== Metabolites in serum of saline-gavaged male Sprague Dawley rats ==

Serum was collected from male Sprague Dawley rats that had been gavaged with normal saline twice daily for 28 days on a regular chow diet. These animals were the control arm of a study comparing orange juice with a sugar-sweetened fruity beverage. Serum was profiled by untargeted reversed-phase LC-MS in positive ion mode.

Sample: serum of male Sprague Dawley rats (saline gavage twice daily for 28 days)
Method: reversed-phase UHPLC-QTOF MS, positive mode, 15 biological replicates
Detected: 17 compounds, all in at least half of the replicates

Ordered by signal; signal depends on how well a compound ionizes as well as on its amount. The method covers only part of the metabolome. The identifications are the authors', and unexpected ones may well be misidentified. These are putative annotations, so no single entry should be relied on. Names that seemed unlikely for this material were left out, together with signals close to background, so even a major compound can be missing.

Betaine
Carnitine
Sphinganine
Choline
CAR 2:0
Arginine
Lysine
Proline
CAR 3:0
N6,N6,N6-Trimethyllysine
Creatinine
Ornithine
3-Hydroxy-3-methylglutaric acid
4-Guanidinobutanoic acid
Val-Lys
Glu-Tyr
Trimethylamine N-oxide

Quaternary ammonium compounds lead the list: betaine, carnitine, choline and acetylcarnitine (CAR 2:0). These compounds ionize very efficiently in positive mode, so their ranking reflects detector response as well as amount. The sphingoid base sphinganine also ranks high, along with basic amino acids and N6,N6,N6-trimethyllysine, a precursor of carnitine.